Metabolites in rhizosphere soil of Salix matsudana saplings grown in Pb- and Cd-contaminated soil without nitrogen fertilizer

Two-year-old Chinese willow (Salix matsudana) saplings were grown for about a year and a half in pots of soil spiked with lead and cadmium, with no nitrogen fertilizer added. Willows tolerate and take up heavy metals, so they are studied for phytoremediation. Rhizosphere soil, the thin layer around the roots shaped by root exudates and microbes, was sampled. Its small molecules were profiled by untargeted liquid chromatography–mass spectrometry in negative ion mode.

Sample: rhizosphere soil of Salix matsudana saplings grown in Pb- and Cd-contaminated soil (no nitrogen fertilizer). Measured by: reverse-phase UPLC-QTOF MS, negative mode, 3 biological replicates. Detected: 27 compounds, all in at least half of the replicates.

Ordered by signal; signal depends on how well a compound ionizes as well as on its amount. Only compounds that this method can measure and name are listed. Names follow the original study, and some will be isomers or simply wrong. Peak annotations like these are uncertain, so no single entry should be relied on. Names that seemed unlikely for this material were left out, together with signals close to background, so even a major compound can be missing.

{"rank": 1, "compound": "Sorbitol"}
{"rank": 2, "compound": "9,10-DiHOME"}
{"rank": 3, "compound": "13-HODE"}
{"rank": 4, "compound": "Raffinose"}
{"rank": 5, "compound": "3-Methyl-2-oxovaleric acid"}
{"rank": 6, "compound": "Salicylic acid"}
{"rank": 7, "compound": "LPG 16:0"}
{"rank": 8, "compound": "Suberic acid"}
{"rank": 9, "compound": "Citramalic acid"}
{"rank": 10, "compound": "Adipic acid"}
{"rank": 11, "compound": "Guanosine"}
{"rank": 12, "compound": "Adenosine"}
{"rank": 13, "compound": "Vanillic acid"}
{"rank": 14, "compound": "Malic acid"}
{"rank": 15, "compound": "Xanthine"}
{"rank": 16, "compound": "Thymidine"}
{"rank": 17, "compound": "Salicortin"}
{"rank": 18, "compound": "9,10,13-TriHOME"}
{"rank": 19, "compound": "3-Hydroxydodecanoic acid"}
{"rank": 20, "compound": "Syringaldehyde"}
{"rank": 21, "compound": "Disaccharide"}
{"rank": 22, "compound": "Citric acid"}
{"rank": 23, "compound": "Xanthosine"}
{"rank": 24, "compound": "Salicylic acid glucoside"}
{"rank": 25, "compound": "Salicin"}
{"rank": 26, "compound": "Ferulic acid"}
{"rank": 27, "compound": "Vanillin"}

Salicortin and salicin are willow phenolic glycosides, and their detection, with salicylic acid glucoside, points to root-derived material in the soil. Among the more intense features are the sugar alcohol sorbitol, the sugar raffinose and the linoleic acid oxidation products 9,10-DiHOME and 13-HODE. Soil metabolites can come from plants, microbes and decaying organic matter, so origin cannot be assigned from these data alone.